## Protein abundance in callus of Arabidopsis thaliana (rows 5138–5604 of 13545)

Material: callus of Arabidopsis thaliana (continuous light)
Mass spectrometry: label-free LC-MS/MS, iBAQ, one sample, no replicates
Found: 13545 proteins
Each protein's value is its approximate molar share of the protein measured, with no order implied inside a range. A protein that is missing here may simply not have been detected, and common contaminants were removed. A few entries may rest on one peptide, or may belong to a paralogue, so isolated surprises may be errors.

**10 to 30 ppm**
3BETAHSD/D1 (3beta-hydroxysteroid-dehydrogenase/decarboxylase isoform 1); A70 (Pathogen-associated molecular patterns-induced protein A70); AAO4 (Aldehyde oxidase 4); ABCG12 (ABC transporter G family member 12); ABF4 (ABSCISIC ACID-INSENSITIVE 5-like protein 7); ACCT1 (Acetyl-CoA acetyltransferase 1); ADT1 (Arogenate dehydratase/prephenate dehydratase 1, chloroplastic); AGAL2 (Alpha-galactosidase 2); AGD6 (Probable ADP-ribosylation factor GTPase-activating protein AGD6); AHA3 (ATPase 3, plasma membrane-type); AHL12 (AT-hook motif nuclear-localized protein 12); AHL5 (AT-hook motif nuclear-localized protein 5); AK2 (Aspartokinase 2, chloroplastic).
ALDH3I1 (Aldehyde dehydrogenase family 3 member I1, chloroplastic); APR3 (5'-adenylylsulfate reductase 3, chloroplastic); ARAC6 (Rac-like GTP-binding protein ARAC6); ARAD1 (Probable arabinosyltransferase ARAD1); ARC6 (Protein ACCUMULATION AND REPLICATION OF CHLOROPLASTS 6, chloroplastic); ARF31 (B3 domain-containing protein At2g36080); ARPC2A (Actin-related protein 2/3 complex subunit 2A); AT1G03830; At1g06200 (Peptidase S24/S26A/S26B/S26C family protein); At1g06790 (DNA-directed RNA polymerase subunit); AT1G07705; At1g09920 (TRAF-type domain-containing protein); At1g10865 (Cytochrome C oxidase assembly factor).
At1g11200 (Organic solute transporter ostalpha protein (DUF300)); At1g11320 (GDSL esterase/lipase); At1g13160 (Protein SDA1); At1g15810 (Small ribosomal subunit protein uS15c); At1g18980 (Germin-like protein subfamily T member 2); At1g19110 (Inter-alpha-trypsin inhibitor heavy chain-like protein); At1g19240 (T29M8.11); At1g19370 (F18O14.9); At1g19960 (T20H2.25 protein); At1g20430 (Uncharacterized protein); At1g20970 (Calponin-like domain protein); At1g22660 (Polynucleotide adenylyltransferase family protein); At1g25510 (Eukaryotic aspartyl protease family protein).
At1g26170 (ARM repeat superfamily protein); At1g27430 (GYF domain-containing protein); At1g27435 (Uncharacterized protein); At1g27752 (Ubiquitin system component Cue protein); At1g30130 (At1g30130); At1g32410 (Vacuolar protein sorting-associated protein 55 homolog); AT1G34770; At1g44130 (Aspartic proteinase Asp1); At1g47970 (At1g47970); At1g48110 (Uncharacterized protein At1g48110); At1g50620 (PHD-type domain-containing protein); At1g61670 (Lung seven transmembrane receptor family protein); At1g64330 (At1g64330).
At1g65150 (T23K8.6); At1g67950 (RRM domain-containing protein); At1g68220 (Aerobic coproporphyrinogen-III oxidase (DUF1218)); At1g69030 (BSD domain-containing protein); At1g69210 ((thale cress) hypothetical protein); At1g72170 (MICOS complex subunit Mic10); At1g72480 (Uncharacterized protein At1g72480); At1g73740 (Glycosyltransferase); At1g73940 ((thale cress) hypothetical protein); At1g75210 (Cytosolic IMP-GMP specific 5-nucleotidase, putative); At1g75220 (Sugar transporter ERD6-like 6); At1g76060 (Uncharacterized protein At1g76060); At1g80030 (AT1G80030 protein).
At1g80180 (MAPK kinase substrate protein At1g80180); At1g80530 (Major facilitator superfamily protein); At2g01460 (P-loop containing nucleoside triphosphate hydrolases superfamily protein); At2g11000 (Uncharacterized protein At2g11000); At2g16860 (Pre-mRNA-splicing factor SYF2); At2g18193 (AAA-ATPase At2g18193); At2g18630 (UPF0496 protein At2g18630); At2g23890 (Uncharacterized protein At2g23890); At2g24310 (TPRXL); At2g25620 (Probable protein phosphatase 2C 22); At2g28360 (SIT4 phosphatase-associated family protein); At2g30105 (LRR repeats and ubiquitin-like domain-containing protein At2g30105); At2g30930 (Expressed protein).
At2g31340 (Emb1381); At2g33255 (Haloacid dehalogenase-like hydrolase domain-containing protein At2g33255); At2g35450 (Uncharacterized protein At2g35450); At2g37400 (Uncharacterized protein); At2g37660 (Uncharacterized protein At2g37660, chloroplastic); At2g37680 (Glucose-induced degradation-like protein); At2g38000 (Chaperone protein dnaJ-like protein); At2g38180 (GDSL esterase/lipase At2g38180); At2g38610 (KH domain-containing protein At2g38610); At2g40090 (Putative ABC1 protein At2g40090); At2g40980 (At2g40980); At2g41650 ((thale cress) hypothetical protein); At2g42475 (MATH domain and coiled-coil domain-containing protein At2g42475).
At2g43320 ((thale cress) hypothetical protein); At2g44760 (Dihydroorotate dehydrogenase (DUF3598)); At2g46140 (Desiccation-related protein At2g46140); At2g46230 (At2g46230/T3F17.12); At2g47010 (Calcium/calcium/calmodulin-dependent Serine/Threonine-kinase); At3g01160 (Pre-rRNA-processing ESF1-like protein); At3g01560 (Proline-rich receptor-like kinase, putative (DUF1421)); At3g02500 (Mental retardation GTPase activating protein); At3g03305 (Putative metallophosphoesterase At3g03305); At3g03320 (ASCH domain-containing protein); At3g05520 (F-actin-capping protein subunit alpha); At3g05850 ((thale cress) hypothetical protein); At3g06035 (Uncharacterized GPI-anchored protein At3g06035).
AT3G09130; At3g12860 (Nucleolar protein 56); AT3G12915; AT3G15480; At3g16760 (At3g16760); At3g17460 (Uncharacterized protein); At3g18230 (Uncharacterized protein At3g18230); At3g18430 (Calcineurin b subunit (Protein phosphatase 2b regulatory subunit)-like protein); At3g19340 (Aminopeptidase (DUF3754)); At3g23180 (HR-like lesion-inducing protein); At3g23900 (RNA recognition motif (RRM)-containing protein); At3g25700 (Eukaryotic aspartyl protease family protein); At3g28700 (Protein arginine methyltransferase NDUFAF7).
At3g29170 ((thale cress) hypothetical protein); At3g29635 (Anthocyanin acyltransferase-like protein); At3g43540 (Initiation factor 4F subunit (DUF1350)); At3g44190 (FAD/NAD(P)-binding oxidoreductase family protein); At3g49320 (Metal-dependent protein hydrolase); At3g49725 (GTP-binding protein At3g49725, chloroplastic); At3g51270 (Serine/threonine-protein kinase RIO2); At3g52220 ((thale cress) hypothetical protein); At3g53390 (Transducin/WD40 repeat-like superfamily protein); At3g54040 (PAR1 protein); At3g54980 (Pentatricopeptide repeat-containing protein At3g54980, mitochondrial); At3g55020 (Ypt/Rab-GAP domain of gyp1p superfamily protein); At3g56210 (ARM repeat superfamily protein).
At3g57790 (Pectin lyase-like superfamily protein); At3g58530 (F-box protein At3g58530); At3g60510 (3-hydroxyisobutyryl-CoA hydrolase-like protein 1, mitochondrial); At3g62110 (AT3g62110); At3g62920 ((thale cress) hypothetical protein); At4g00560 (NAD(P)-binding Rossmann-fold superfamily protein); At4g01040 (Chitinase domain-containing protein 1); At4g08960 (Serine/threonine-protein phosphatase 2A activator); At4g10100 (Molybdopterin synthase sulfur carrier subunit); At4g11410 (NAD(P)-binding Rossmann-fold superfamily protein); At4g11860 (Uncharacterized protein AT4g11860); At4g13270 (Uncharacterized protein AT4g13270); At4g13330 (At4g13330).
At4g13400 (Uncharacterized protein AT4g13400); At4g14096 (F-box/LRR-repeat protein At4g14096); At4g15630 (CASP-like protein 1E1); At4g16510 (YbaK/aminoacyl-tRNA synthetase-associated domain-containing protein); At4g16710 ((thale cress) hypothetical protein); AT4G17100; At4g18372 (Small nuclear ribonucleoprotein family protein); At4g21570 (Organic solute transporter ostalpha protein (DUF300)); At4g23540 (ARM repeat superfamily protein); At4g24160 (1-acylglycerol-3-phosphate O-acyltransferase); At4g25680 (PPPDE domain-containing protein); At4g26965 (NADH dehydrogenase [ubiquinone] 1 alpha subcomplex subunit 12); At4g27020 (AT4g27020/F10M23_360).
At4g27120 (DDRGK domain-containing protein 1); At4g28070 (AFG1-like ATPase family protein); At4g28100 (Uncharacterized GPI-anchored protein At4g28100); At4g28200 (Uncharacterized protein At4g28200); At4g28820 (At4g28820); At4g31210 (DNA topoisomerase); At4g31490 (Coatomer subunit beta-2); At4g31930 (Mitochondrial glycoprotein family protein); At4g32680 (Transmembrane protein); At4g33740 (Myb-like protein X); At4g35750 (AT4G35750 protein); At4g36945 (PI-PLC X domain-containing protein At5g67130); At4g38150 (Pentatricopeptide repeat-containing protein At4g38150).
At4g38760 (Uncharacterized protein AT4g38760); At4g39955 (Alpha/beta-Hydrolases superfamily protein); At5g02130 (Tetratricopeptide repeat (TPR)-like superfamily protein); At5g04910 (DNA repair REX1-B protein); At5g07910 (Leucine-rich repeat (LRR) family protein); At5g08440 (Transmembrane protein); AT5G10200; At5g10830 ((thale cress) hypothetical protein); At5g11330 (FAD-binding domain-containing protein); At5g11970 (ABC family ABC transporter, putative (DUF3511)); At5g13310 ((thale cress) hypothetical protein); At5g14120 ((thale cress) hypothetical protein); At5g14710 ((thale cress) hypothetical protein).
At5g14720 (Uncharacterized protein At5g14720); At5g15870 (glucan endo-1,3-beta-D-glucosidase); At5g16010 (3-oxo-5-alpha-steroid 4-dehydrogenase family protein); At5g16120 (Serine aminopeptidase S33 domain-containing protein); At5g16870 (peptidyl-tRNA hydrolase); At5g19900 (PRLI-interacting factor A); At5g22390 (FAF domain-containing protein); At5g23390 (AT5g23390/T32G24_2); At5g27395 (Large ribosomal subunit protein mL45); At5g34940 (Heparanase-like protein 3); At5g35180 (ENHANCED DISEASE RESISTANCE protein (DUF1336)); At5g39590 ((thale cress) hypothetical protein); At5g39800 ((thale cress) hypothetical protein).
At5g39900 (Translation factor GUF1 homolog, mitochondrial); At5g40450 (Uncharacterized protein At5g40450); AT5G41020; At5g45020 (AT5g45020/K21C13_21); AT5G45470; At5g45490 (Probable disease resistance protein At5g45490); At5g45590 ((thale cress) hypothetical protein); At5g45920 (GDSL esterase/lipase At5g45920); At5g50380 (Exocyst subunit Exo70 family protein); At5g51220 (Uncharacterized protein At5g51220); At5g52370 (28S ribosomal S34 protein); At5g52580 (TBC1 domain family member 15); At5g52680 (Copper transport protein family).
At5g57625 (Pathogenesis-related protein 1); At5g58800 (Probable NAD(P)H dehydrogenase (quinone) FQR1-like 3); At5g58950 (At5g58950); At5g60030 (Uncharacterized protein); At5g64730 (WD repeat domain-containing protein 83); At5g66150 (Probable alpha-mannosidase At5g66150); At5g66550 (Maf-like protein); At5g66830 (Putative F-box protein At5g66830); At5g66910 (Probable disease resistance protein At5g66910); ATARLB1; ATSEH; ATTLL1; AUX1 (Auxin transporter protein 1).
BAM1 (Beta-amylase 1, chloroplastic); BHLH130 (Transcription factor bHLH130); BRCC36A; BRIZ2 (BRAP2 RING ZnF UBP domain-containing protein 2); BSH (Chromatin structure-remodeling complex protein BSH); BSK8 (Serine/threonine-protein kinase BSK8); C50 (Chaperone protein dnaJ 50); CAF1-10 (Probable CCR4-associated factor 1 homolog 10); CAMTA6 (Calmodulin-binding transcription activator 6); CBSDUFCH2 (DUF21 domain-containing protein At1g55930, chloroplastic); CCR4-6 (Carbon catabolite repressor protein 4 homolog 6); CCZ1B (Vacuolar fusion protein CCZ1 homolog B); CDC48E (Cell division control protein 48 homolog E).
CDKD-2 (Cyclin-dependent kinase D-2); CHR12 (Probable ATP-dependent DNA helicase CHR12); CID10 (Polyadenylate-binding protein-interacting protein 10); CKS1 (Cyclin-dependent kinases regulatory subunit 1); CML12 (Calmodulin-like protein 12); CML35 (Probable calcium-binding protein CML35); COG2 (Conserved oligomeric Golgi complex subunit 2); COX17-2 (Cytochrome c oxidase copper chaperone 2); CPFTSY (Cell division protein FtsY homolog, chloroplastic); CPK4 (Calcium-dependent protein kinase 4); CPL2 (RNA polymerase II C-terminal domain phosphatase-like 2); CRK3 (Cysteine-rich receptor-like protein kinase 3); CSTF50 (Cleavage stimulation factor subunit 50).
CSTF64 (Cleavage stimulating factor 64); CSTF77 (Cleavage stimulation factor subunit 77); CSU2 (Protein COP1 SUPPRESSOR 2); CuAOgamma1 (Amine oxidase [copper-containing] gamma 1); CYP57 (Peptidyl-prolyl cis-trans isomerase CYP57); CYP705A33; CYP84A1 (Cytochrome P450 84A1); CYP86A8 (Cytochrome P450 86A8); CYP95 (Peptidyl-prolyl cis-trans isomerase CYP95); D6PKL2 (Serine/threonine-protein kinase D6PKL2); DABB1 (Stress-response A/B barrel domain-containing protein DABB1); DEGP10 (Protease Do-like 10, mitochondrial); DGD2 (Digalactosyldiacylglycerol synthase 2, chloroplastic).
DHAPRD (Glycerol-3-phosphate dehydrogenase [NAD(+)] 1, chloroplastic); DJA6 (Chaperone protein dnaJ A6, chloroplastic); DOF3.7 (Dof zinc finger protein DOF3.7); DOF5.3 (Dof zinc finger protein DOF5.3); DPBF3 (ABSCISIC ACID-INSENSITIVE 5-like protein 2); DRB1 (Double-stranded RNA-binding protein 1); DRM1 (Dormancy-associated protein 1); DTX35 (Protein DETOXIFICATION 35); DTX40 (Protein DETOXIFICATION 40); E1-BETA-2 (Pyruvate dehydrogenase E1 component subunit beta-3, chloroplastic); EAP3 (Protein ENDOPLASMIC RETICULUM-ARRESTED PEN3); EER5 (Enhanced ethylene response protein 5); EHD2 (EH domain-containing protein 2).
EIF3B-2; ELD1 (Glycosyltransferase-like KOBITO 1); ELP6 (Elongator complex protein 6); emb1974; EMB514 (Protein EMBRYO DEFECTIVE 514); ENDO5 (Endonuclease 5); FIP2 (FH protein interacting protein FIP2); FKFBP (6-phosphofructo-2-kinase/fructose-2,6-bisphosphatase); FLA9 (Fasciclin-like arabinogalactan protein 9); FLAP1 (FLUCTUATING-LIGHT-ACCLIMATION protein 1, chloroplastic); FRS12 (Protein FAR1-RELATED SEQUENCE 12); FTSHI1 (Probable inactive ATP-dependent zinc metalloprotease FTSHI 1, chloroplastic); FUT12 (Putative fucosyltransferase-like protein).
GAE6 (UDP-glucuronate 4-epimerase 6); GAUT11 (Hexosyltransferase GAUT11); GAUT4 (Probable galacturonosyltransferase 4); GAUT9 (Probable galacturonosyltransferase 9); GC5 (Golgin candidate 5); GCP3 (Gamma-tubulin complex component 3); GET1 (Protein GET1); GGH3 (Probable gamma-glutamyl hydrolase 3); GGT3 (Glutathione hydrolase 3); GH3.12 (4-substituted benzoates-glutamate ligase GH3.12); GLE1 (mRNA export factor GLE1); GLO3 (Peroxisomal (S)-2-hydroxyacid oxidase GLO3); GLYR2 (Glyoxylate/succinic semialdehyde reductase 2, chloroplastic).
GN (ARF guanine-nucleotide exchange factor GNOM); GNL1 (ARF guanine-nucleotide exchange factor GNL1); GOS12 (Golgi SNAP receptor complex member 1-2); GPC1 (Glycerophosphocholine acyltransferase 1); GRXC3 (Glutaredoxin-C3); GRXC5 (Glutaredoxin-C5, chloroplastic); GRXS14 (Monothiol glutaredoxin-S14, chloroplastic); GSTL2 (Glutathione S-transferase L2, chloroplastic); GSTT3 (Glutathione S-transferase T3); GSTU16 (Glutathione S-transferase U16); GSTU26 (Glutathione S-transferase U26); GSTU5 (Glutathione S-transferase U5); GSTU8 (Glutathione S-transferase U8).
GTF2H2 (General transcription factor IIH subunit 2); HAM1 (Histone acetyltransferase of the MYST family 1); HDA2 (Histone deacetylase 2); HSP21.7 (21.7 kDa class VI heat shock protein); HVA22I (HVA22-like protein i); HVA22K (HVA22-like protein k); ILP1 (Transcriptional repressor ILP1); ISA2 (Isoamylase 2, chloroplastic); ISPD (2-C-methyl-D-erythritol 4-phosphate cytidylyltransferase, chloroplastic); JMJ27 (Lysine-specific demethylase JMJ27); KAT1 (3-ketoacyl-CoA thiolase 1, peroxisomal); KEU (SNARE-interacting protein KEULE); KIN1 (Stress-induced protein KIN1).
KIN14M (Kinesin-like protein KIN-14M); KIN5D (Kinesin-like protein KIN-5D); KIN7C (Kinesin-like protein KIN-7C, mitochondrial); KIWI (RNA polymerase II transcriptional coactivator KIWI); KMS1 (Vacuole membrane protein KMS1); LAF3 (Protein LONG AFTER FAR-RED 3); LARP1C (La-related protein 1C); LBD16 (LOB domain-containing protein 16); LCB2a (Long chain base biosynthesis protein 2a); LSG1-1 (GTPase LSG1-1); LTPG13 (Non-specific lipid transfer protein GPI-anchored 13); MDC12.19 (Protein GET4); MED15A (Mediator of RNA polymerase II transcription subunit 15a).
MED19A (Mediator of RNA polymerase II transcription subunit 19a); MED20A (Mediator of RNA polymerase II transcription subunit 20a); MEMB11 (Membrin-11); MKK3 (Mitogen-activated protein kinase kinase 3); MNM1 (Protein METABOLIC NETWORK MODULATOR 1); MORF6 (Multiple organellar RNA editing factor 6, mitochondrial); MORF9 (Multiple organellar RNA editing factor 9, chloroplastic); MOS14 (Transportin MOS14); MPK16 (Mitogen-activated protein kinase 16); MSH2 (DNA mismatch repair protein MSH2); MSRB5 (Peptide methionine sulfoxide reductase B5); MYH (Adenine DNA glycosylase); NADK3 (NADH kinase).
NAR1 (Protein NAR1); NFD2 (Protein NUCLEAR FUSION DEFECTIVE 2); NFYB1 (Nuclear transcription factor Y subunit B-1); NIC2 (Nicotinamidase 2); NRPB4 (DNA-directed RNA polymerase II subunit 4); NRPC1 (DNA-directed RNA polymerase III subunit 1); NRPE5A (DNA-directed RNA polymerase V subunit 5A); NSUN5 (25S rRNA (cytosine-C(5))-methyltransferase NSUN5); NUDT15 (Nudix hydrolase 15, mitochondrial); NUDT25 (Nudix hydrolase 25); OBE3 (Protein OBERON 3); OEP61 (Outer envelope protein 61); OVA3 (Glutamate--tRNA ligase, chloroplastic/mitochondrial).
OVA7 (Serine--tRNA ligase, chloroplastic/mitochondrial); PABN3 (Polyadenylate-binding protein 3); PAM16L2 (Mitochondrial import inner membrane translocase subunit PAM16 like 2); PANK1 (Pantothenate kinase 1); PAT1H2 (Protein PAT1 homolog 2); PATROL1 (Protein unc-13 homolog); PBL1 (Probable serine/threonine-protein kinase PBL1); PCAP2 (Plasma membrane-associated cation-binding protein 2); PDLP2 (Plasmodesmata-located protein 2); PDPK1 (3-phosphoinositide-dependent protein kinase 1); PEPR1 (Leucine-rich repeat receptor-like protein kinase PEPR1); PER11 (Peroxidase 11); PER39 (Peroxidase 39).
PFK2 (ATP-dependent 6-phosphofructokinase 2); PHYE (Phytochrome E); PIR (Protein PIR); PMP; POLA (DNA polymerase alpha catalytic subunit); POLA3; POT7 (Potassium transporter 7); PRMT12 (Probable protein arginine N-methyltransferase 1.2); PROT2 (Proline transporter 2); PTI11 (PTI1-like tyrosine-protein kinase 1); PUB4 (U-box domain-containing protein 4); PURU1 (Formyltetrahydrofolate deformylase 1, mitochondrial); PUX13 (Plant UBX domain-containing protein 13).
PYL1 (Abscisic acid receptor PYL1); PYRR (Riboflavin biosynthesis protein PYRR, chloroplastic); RABA5A (Ras-related protein RABA5a); RBL (Protein RBL); RER1 (Protein RETICULATA-RELATED 1, chloroplastic); RGLG5 (E3 ubiquitin-protein ligase RGLG5); RH46 (DEAD-box ATP-dependent RNA helicase 46); RHM3 (Trifunctional UDP-glucose 4,6-dehydratase/UDP-4-keto-6-deoxy-D-glucose 3,5-epimerase/UDP-4-keto-L-rhamnose-reductase RHM3); RID1 (Pre-mRNA-splicing factor ATP-dependent RNA helicase DEAH10); RLT2 (Homeobox-DDT domain protein RLT2); RPL1 (Large ribosomal subunit protein uL1c); RPL12A (Large ribosomal subunit protein uL11z); RPL12C (Large ribosomal subunit protein bL12cx).
rpl16 (Large ribosomal subunit protein uL16c); RPL31 (Large ribosomal subunit protein bL31c); RPL35C (Large ribosomal subunit protein uL29x); rpoA (DNA-directed RNA polymerase subunit alpha); RPS17 (Small ribosomal subunit protein uS17c); rps5 (Small ribosomal subunit protein uS5c); RSA1 (Protein SHORT ROOT IN SALT MEDIUM 1); RTNLB5 (Reticulon-like protein B5); SCD2 (Coiled-coil domain-containing protein SCD2); SDC (Serine decarboxylase); SDH4 (Succinate dehydrogenase subunit 4, mitochondrial); SEC23E (Protein transport protein SEC23 E); SETH6 (BTB/POZ domain-containing protein SETH6).
SH3P3 (SH3 domain-containing protein 3); SMC2-1 (Structural maintenance of chromosomes protein 2-1); SMG7 (Nonsense-mediated mRNA decay factor SMG7); SNL3 (Paired amphipathic helix protein Sin3-like 3); SNL6 (Paired amphipathic helix protein Sin3-like 6); SPK1 (Guanine nucleotide exchange factor SPIKE 1); SPP (Stromal processing peptidase, chloroplastic); SPPL1 (Signal peptide peptidase-like 1); SPPL3 (Signal peptide peptidase-like 3); SQD2 (Sulfoquinovosyl transferase SQD2); SRFR1 (Suppressor of RPS4-RLD 1); STY46 (Serine/threonine-protein kinase STY46); SUA (SUPPRESSOR OF ABI3-5).
SUB (Protein STRUBBELIG); SWI3D (SWI/SNF complex subunit SWI3D); SYP51 (Syntaxin-51); TAF12B (Transcription initiation factor TFIID subunit 12b); TAF5 (Transcription initiation factor TFIID subunit 5); TBL16 (Protein trichome birefringence-like 16); TCP22 (Transcription factor TCP22); TET3 (Tetraspanin-3); TGG5 (Myrosinase 5); TIC56 (Protein TIC 56, chloroplastic); TOC120 (Translocase of chloroplast 120, chloroplastic); TOL2 (TOM1-like protein 2); TOL5 (TOM1-like protein 5).
TOM1 (Tobamovirus multiplication protein 1); TOM2A (Tobamovirus multiplication protein 2A); TOM2AH1 (Tetraspanin-20); TOPP4 (Serine/threonine-protein phosphatase PP1 isozyme 4); TRB1 (Telomere repeat-binding factor 1); TTL3 (Inactive TPR repeat-containing thioredoxin TTL3); UBA1A (UBP1-associated proteins 1A); UBC35 (Ubiquitin-conjugating enzyme E2 35); UGT73B5 (UDP-glycosyltransferase 73B5); UGT76C5 (UDP-glycosyltransferase 76C5); UGT78D2 (Flavonol 3-O-glucosyltransferase); UKL4 (Uridine kinase-like protein 4); UNE11.
UPL6 (E3 ubiquitin-protein ligase UPL6); VAD1 (Protein VASCULAR ASSOCIATED DEATH 1, chloroplastic); VHA-d1 (V-type proton ATPase subunit d1); VIP2 (Inositol hexakisphosphate and diphosphoinositol-pentakisphosphate kinase VIP2); VPS32.2 (Vacuolar protein sorting-associated protein 32 homolog 2); VTI11 (Vesicle transport v-SNARE 11); WRKY32 (Probable WRKY transcription factor 32); WRKY48 (Probable WRKY transcription factor 48); XI-2 (Myosin-6); XI-K (Myosin-17); XPD (General transcription and DNA repair factor IIH helicase subunit XPD); XYLT (Beta-1,2-xylosyltransferase).